# Metabolites of 50% fetal bovine serum medium incubated without microbes

This is the uninoculated control medium for a biofilm experiment: 50% fetal bovine serum kept for 24 hours at 37 °C in culture plates. It was extracted with cold chloroform, methanol and water, silylated and analysed by GC-Orbitrap mass spectrometry. Fetal blood of ungulates such as cattle is unusually rich in fructose.

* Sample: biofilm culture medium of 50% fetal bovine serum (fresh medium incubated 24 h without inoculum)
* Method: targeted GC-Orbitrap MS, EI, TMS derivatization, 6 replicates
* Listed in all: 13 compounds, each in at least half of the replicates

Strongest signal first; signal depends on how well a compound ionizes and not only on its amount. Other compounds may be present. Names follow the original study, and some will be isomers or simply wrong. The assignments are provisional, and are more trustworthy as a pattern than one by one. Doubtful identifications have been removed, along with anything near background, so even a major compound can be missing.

| Rank | Metabolite | Found in |
| --- | --- | --- |
| 1 | Fructose | 6/6 |
| 2 | Glycine | 6/6 |
| 3 | myo-Inositol | 6/6 |
| 4 | Stearic acid | 6/6 |
| 5 | Lactic acid | 6/6 |
| 6 | Palmitic acid | 6/6 |
| 7 | Serine | 6/6 |
| 8 | Isoleucine | 6/6 |
| 9 | Glutamic acid | 6/6 |
| 10 | Aspartic acid | 6/6 |
| 11 | Succinic acid | 6/6 |
| 12 | Ornithine or Arginine | 3/6 |
| 13 | Glutamine | 4/6 |

Fructose is the leading signal, consistent with the high fructose content of fetal bovine blood. Glycine, myo-inositol, stearic acid and lactate follow.